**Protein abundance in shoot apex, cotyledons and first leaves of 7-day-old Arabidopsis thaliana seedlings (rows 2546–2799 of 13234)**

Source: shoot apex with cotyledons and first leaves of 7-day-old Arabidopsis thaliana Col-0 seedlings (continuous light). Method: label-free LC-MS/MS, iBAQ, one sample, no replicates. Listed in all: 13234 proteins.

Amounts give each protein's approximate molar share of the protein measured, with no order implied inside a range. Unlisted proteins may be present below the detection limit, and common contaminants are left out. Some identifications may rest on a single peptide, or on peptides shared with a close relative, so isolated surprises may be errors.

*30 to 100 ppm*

| Gene | Description |
| --- | --- |
| ACP1 | Acyl carrier protein 1, chloroplastic |
| AK2 | Aspartokinase 2, chloroplastic |
| ALDH3H1 | Aldehyde dehydrogenase family 3 member H1 |
| ALY4 | THO complex subunit 4D |
| ANN2 | Annexin D2 |
| AP4M | AP-4 complex subunit mu |
| ARA1 | L-arabinokinase |
| ASA1 | Anthranilate synthase alpha subunit 1, chloroplastic |
| ASA2 | Anthranilate synthase alpha subunit 2, chloroplastic |
| ASD1 | Alpha-L-arabinofuranosidase 1 |
| At1g08370 | mRNA-decapping enzyme-like protein |
| At1g14650 | Probable splicing factor 3A subunit 1 |
| At1g18270 | Ketose-bisphosphate aldolase class-II family protein |
| At1g21680 | DPP6 N-terminal domain-like protein |
| At1g22280 | Probable protein phosphatase 2C 9 |
| At1g23180 | ARM repeat superfamily protein |
| At1g28140 | F3H9.20 protein |
| At1g53070 | Lectin-like protein At1g53070 |
| At1g54220 | Dihydrolipoyllysine-residue acetyltransferase component 3 of pyruvate dehydrogenase complex, mitochondrial |
| At1g61900 | Uncharacterized GPI-anchored protein At1g61900 |
| At1g64650 | Molybdate-anion transporter |
| At1g67350 | At1g67350 |
| At1g70570 | Anthranilate phosphoribosyltransferase |
| At1g72020 | TonB-dependent heme receptor A |
| At1g73180 | Eukaryotic translation initiation factor 2A |
| At1g77122 | At1g77122 |
| At1g79010 | NADH dehydrogenase [ubiquinone] iron-sulfur protein 8-A, mitochondrial |
| At2g03980 | GDSL esterase/lipase At2g03980 |
| AT2G04280 |  |
| At2g16940 | At2g16940 |
| AT2G18740 |  |
| At2g22795 | Uncharacterized protein |
| At2g25280 | Protein MEMO1 |
| AT2G30000 |  |
| AT2G32090 |  |
| At2g33255 | Haloacid dehalogenase-like hydrolase domain-containing protein At2g33255 |
| AT2G34510 |  |
| At2g34560 | (thale cress) hypothetical protein |
| At2g35830 | AT2G35830 protein |
| At2g37690 | phosphoribosylaminoimidazole carboxylase |
| At2g39670 | Radical SAM superfamily protein |
| At2g41050 | PQ-loop repeat family protein / transmembrane family protein |
| At2g42710 | Uncharacterized protein At2g42710 |
| At2g42770 | Expressed protein |
| At2g43590 | Endochitinase At2g43590 |
| At2g44760 | Dihydroorotate dehydrogenase (DUF3598) |
| At3g02900 | Low-density receptor-like protein |
| At3g09580 | (thale cress) hypothetical protein |
| At3g11560 | Uncharacterized protein At3g11560 |
| At3g15020 | Malate dehydrogenase 2, mitochondrial |
| At3g15680 | At3g15680 |
| At3g21600 | Senescence/dehydration-associated protein-like protein |
| At3g23620 | Ribosome production factor 2 homolog |
| At3g25150 | AT3g25150/MJL12_9 |
| At3g26720 | Alpha-mannosidase At3g26720 |
| At3g44150 | Expp1 protein |
| At3g44620 | acid phosphatase |
| At3g50910 | Netrin receptor DCC |
| At3g59020 | Importin beta-like SAD2 homolog |
| At3g60450 | Phosphoglycerate mutase family protein |
| At4g04200 | Signal peptidase complex subunit 2 |
| At4g08280 | Glutaredoxin-like protein |
| At4g15770 | At4g15770 |
| At4g21660 | Spliceosome associated protein-like |
| At4g25900 | glucose-6-phosphate 1-epimerase |
| At4g26860 | Pyridoxal phosphate homeostasis protein |
| At4g26870 | Aspartate--tRNA ligase 1, cytoplasmic |
| At4g28706 | PfkB-like carbohydrate kinase family protein |
| At4g31210 | DNA topoisomerase |
| At4g33480 | At4g33480 |
| At4g33640 | Costars family protein At4g33640 |
| At4g35360 | Pantothenate kinase |
| At4g36390 | CDK5RAP1-like protein |
| At4g39680 | SAP domain-containing protein |
| At5g01010 | Uncharacterized protein At5g01010 |
| At5g03370 | acylphosphatase |
| At5g07340 | Calnexin homolog 2 |
| At5g08160 | non-specific serine/threonine protein kinase |
| AT5G08570 |  |
| At5g11810 | Uncharacterized protein |
| At5g11900 | Translation machinery-associated protein 22 |
| At5g15610 | Uncharacterized protein At5g15610 |
| At5g21105 | L-ascorbate oxidase |
| At5g24710 | Uncharacterized protein At5g24710 |
| At5g46070 | Uncharacterized protein At5g46070 |
| At5g49110 | Fanconi anemia group I-like protein |
| At5g52420 | DUF7733 domain-containing protein |
| At5g52780 | Uncharacterized protein PAM68-like |
| At5g53860 | Uncharacterized protein At5g53860 |
| At5g55530 | (thale cress) hypothetical protein |
| At5g57120 | Srp40 C-terminal domain-containing protein |
| AT5G57860 |  |
| At5g59250 | D-xylose-proton symporter-like 3, chloroplastic |
| At5g59540 | 1-aminocyclopropane-1-carboxylate oxidase homolog 12 |
| At5g61240 | Cf-5 disease resistance protein-like |
| At5g61970 | Signal recognition particle subunit SRP68 |
| At5g63180 | Probable pectate lyase 22 |
| At5g64380 | fructose-bisphosphatase |
| At5g66550 | Maf-like protein |
| ATL16 | RING-H2 finger protein ATL16 |
| AXR1 | NEDD8-activating enzyme E1 regulatory subunit AXR1 |
| B''GAMMA | Probable serine/threonine protein phosphatase 2A regulatory subunit B''gamma |
| BETAA-AD | Beta-adaptin-like protein A |
| BFRUCT3 | Acid beta-fructofuranosidase 3, vacuolar |
| BIG5 | Brefeldin A-inhibited guanine nucleotide-exchange protein 5 |
| BOLA1 | Protein BOLA1, chloroplastic |
| BPG2 | GTP-binding protein BRASSINAZOLE INSENSITIVE PALE GREEN 2, chloroplastic |
| BSK1 | Serine/threonine-protein kinase BSK1 |
| BSL1 | Serine/threonine-protein phosphatase BSL1 |
| CAND1 | Cullin-associated NEDD8-dissociated protein 1 |
| CAT1 | Catalase-1 |
| CBC2 | Serine/threonine-protein kinase 52 |
| CHC1 | Clathrin heavy chain 1 |
| CINV1 | Alkaline/neutral invertase CINV1 |
| CKS2 | Cyclin-dependent kinases regulatory subunit 2 |
| CLC-A | Chloride channel protein CLC-a |
| CLPF | Clp protease adapter protein ClpF, chloroplastic |
| COX15 | Heme A synthase COX15 |
| CRTISO | Prolycopene isomerase, chloroplastic |
| CRWN4 | Protein CROWDED NUCLEI 4 |
| CSP3 | Cold shock domain-containing protein 3 |
| CYP19-2 | Peptidyl-prolyl cis-trans isomerase CYP19-2 |
| CYP21-4 | Peptidyl-prolyl cis-trans isomerase CYP21-4 |
| CYP71B28 | Cytochrome P450 71B28 |
| DABB1 | Stress-response A/B barrel domain-containing protein DABB1 |
| DAPB3 | Dihydrodipicolinate reductase-like protein CRR1, chloroplastic |
| ECHIA | Probable enoyl-CoA hydratase 1, peroxisomal |
| EFTS | Elongation factor Ts, mitochondrial |
| EPSIN1 | Clathrin interactor EPSIN 1 |
| ERD7 | Protein EARLY-RESPONSIVE TO DEHYDRATION 7, chloroplastic |
| FATA2 | Oleoyl-acyl carrier protein thioesterase 2, chloroplastic |
| FIP1 | GEM-like protein 1 |
| FTRA1 | Ferredoxin-thioredoxin reductase subunit A1, chloroplastic |
| FTSH12 | ATP-dependent zinc metalloprotease FTSH 12, chloroplastic |
| FTSHI1 | Probable inactive ATP-dependent zinc metalloprotease FTSHI 1, chloroplastic |
| FTSHI4 | Probable inactive ATP-dependent zinc metalloprotease FTSHI 4, chloroplastic |
| FUC95A | Alpha-L-fucosidase 2 |
| GAE6 | UDP-glucuronate 4-epimerase 6 |
| GEBPL | GLABROUS1 enhancer-binding protein-like |
| GER1 | GDP-L-fucose synthase 1 |
| GER2 | Putative GDP-L-fucose synthase 2 |
| GGH3 | Probable gamma-glutamyl hydrolase 3 |
| GRXS15 | Monothiol glutaredoxin-S15, mitochondrial |
| HAG2 | Histone acetyltransferase type B catalytic subunit |
| HEXO1 | Beta-hexosaminidase 1 |
| HISN6A |  |
| HMT-2 | Homocysteine S-methyltransferase 2 |
| HON5 |  |
| HOZ | Non-canonical heme oxygenase HOZ, chloroplastic |
| IAN9 | Immune-associated nucleotide-binding protein 9 |
| IDH2 | Isocitrate dehydrogenase [NAD] regulatory subunit 2, mitochondrial |
| IF3-2 | Translation initiation factor IF3-2, chloroplastic |
| KAI2 | Probable esterase KAI2 |
| KAT1 | 3-ketoacyl-CoA thiolase 1, peroxisomal |
| KOR | Endoglucanase 25 |
| LPA1 | Protein LOW PSII ACCUMULATION 1, chloroplastic |
| LSF2 | Phosphoglucan phosphatase LSF2, chloroplastic |
| LSM8 | Sm-like protein LSM8 |
| MAP70.1 | Microtubule-associated protein 70-1 |
| MFL1 | Protein MITOFERRINLIKE 1, chloroplastic |
| MLP31 | MLP-like protein 31 |
| MSR1 | Protein MANNAN SYNTHESIS-RELATED 1 |
| MTX1 | Mitochondrial outer membrane import complex protein METAXIN |
| MVP1 | Inactive GDSL esterase/lipase-like protein 25 |
| NIFU2 | NifU-like protein 2, chloroplastic |
| NQR |  |
| NRPB3 | DNA-directed RNA polymerases II, IV and V subunit 3 |
| NRPB8A | DNA-directed RNA polymerases II and V subunit 8A |
| NSI | GCN5-related N-acetyltransferase 2, chloroplastic |
| NUDT1 | Nudix hydrolase 1 |
| NUDT23 | Nudix hydrolase 23, chloroplastic |
| OEP21B | Outer envelope pore protein 21B, chloroplastic |
| OPR3 | 12-oxophytodienoate reductase 3 |
| OPT3 | Oligopeptide transporter 3 |
| P4H5 | Prolyl 4-hydroxylase 5 |
| PABN2 | Polyadenylate-binding protein 2 |
| PAE2 | Proteasome subunit alpha type-5-B |
| PAHX | Phytanoyl-CoA dioxygenase |
| PAO | Pheophorbide a oxygenase, chloroplastic |
| PAP9 | Probable plastid-lipid-associated protein 9, chloroplastic |
| PDE338 | Protein PIGMENT DEFECTIVE 338, chloroplastic |
| PDIL1-3 | Protein disulfide isomerase-like 1-3 |
| PDIL1-6 | Protein disulfide isomerase-like 1-6 |
| PDIL5-4 | Protein disulfide-isomerase 5-4 |
| PDLP3 | Plasmodesmata-located protein 3 |
| PDX12 | Pyridoxal 5'-phosphate synthase-like subunit PDX1.2 |
| PER33 | Peroxidase 33 |
| PEX22 | Peroxisome biogenesis protein 22 |
| PFK1 | ATP-dependent 6-phosphofructokinase 1 |
| PFK3 | ATP-dependent 6-phosphofructokinase 3 |
| PGPS2 | CDP-diacylglycerol--glycerol-3-phosphate 3-phosphatidyltransferase 2 |
| PP2AB1 | Serine/threonine protein phosphatase 2A 55 kDa regulatory subunit B alpha isoform |
| PP2AB2 | Serine/threonine protein phosphatase 2A 55 kDa regulatory subunit B beta isoform |
| PPC4-2 | Probable protein phosphatase 2C 21 |
| PRL1 | Protein pleiotropic regulatory locus 1 |
| PRMT10 | Protein arginine N-methyltransferase PRMT10 |
| PRS1 | Ribose-phosphate pyrophosphokinase 1, chloroplastic |
| PSP | Phosphoserine phosphatase, chloroplastic |
| PU1 | Pullulanase 1, chloroplastic |
| PUX4 | Plant UBX domain-containing protein 4 |
| PYD3 | Beta-ureidopropionase |
| PYRB | Aspartate carbamoyltransferase, chloroplastic |
| QS | Quinolinate synthase, chloroplastic |
| RABA4A | Ras-related protein RABA4a |
| RBG6 | Small ribosomal subunit protein mS86 |
| RBX1A | RING-box protein 1a |
| RGGA | RGG repeats nuclear RNA binding protein A |
| RH53 | DEAD-box ATP-dependent RNA helicase 53, mitochondrial |
| RHIP1 | RGS1-HXK1-interacting protein 1 |
| RIBA2 | Monofunctional riboflavin biosynthesis protein RIBA 2, chloroplastic |
| RPA2A | Replication protein A 32 kDa subunit A |
| RPI4 | Probable ribose-5-phosphate isomerase 4, chloroplastic |
| RPL7A | Large ribosomal subunit protein uL30z |
| RPP0C | Large ribosomal subunit protein uL10x |
| rps12-A | Small ribosomal subunit protein uS12cz/uS12cy |
| RPS19 | Small ribosomal subunit protein uS19m |
| RPS6A | Small ribosomal subunit protein eS6z |
| RPT2 | Root phototropism protein 2 |
| SBT1.6 | Subtilisin-like protease SBT1.6 |
| SCL30A | Serine/arginine-rich SC35-like splicing factor SCL30A |
| SCPL42 | Serine carboxypeptidase-like 42 |
| SDC | Serine decarboxylase |
| SE | Serrate RNA effector molecule |
| SIRB | Sirohydrochlorin ferrochelatase, chloroplastic |
| sks17 |  |
| SLY1 | SEC1 family transport protein SLY1 |
| SOUL-1 |  |
| SPS4 | Sucrose-phosphate synthase 4 |
| SRC2 | Protein SRC2 homolog |
| SRK2A | Serine/threonine-protein kinase SRK2A |
| SUN1 | SUN domain-containing protein 1 |
| TAT | Tyrosine aminotransferase |
| TATC | Sec-independent protein translocase protein TATC, chloroplastic |
| TH1 | Thiamine biosynthetic bifunctional enzyme TH1, chloroplastic |
| TIM17-2 | Mitochondrial import inner membrane translocase subunit TIM17-2 |
| TIP2-2 | Probable aquaporin TIP2-2 |
| TMN8 | Transmembrane 9 superfamily member 8 |
| TPR3 |  |
| TRX4 | Thioredoxin H4 |
| TS2 | Threonine synthase 2, chloroplastic |
| TUBG1 | Tubulin gamma-1 chain |
| UBA2A | UBP1-associated protein 2A |
| UBC3 | Ubiquitin-conjugating enzyme E2 3 |
| UGD4 | UDP-glucose 6-dehydrogenase 4 |
| UGT72B1 | UDP-glycosyltransferase 72B1 |
| UGT73B1 | UDP-glycosyltransferase 73B1 |
| UGT75D1 | UDP-glycosyltransferase 75D1 |
| UGT85A2 | UDP-glycosyltransferase 85A2 |
| UPF1 | Regulator of nonsense transcripts 1 homolog |
| USP | UDP-sugar pyrophosphorylase |
| VCS | Enhancer of mRNA-decapping protein 4 |
| VHA-c''1 | V-type proton ATPase subunit c''1 |
| VPS26B | Vacuolar protein sorting-associated protein 26B |
| WDL5 | Protein WVD2-like 5 |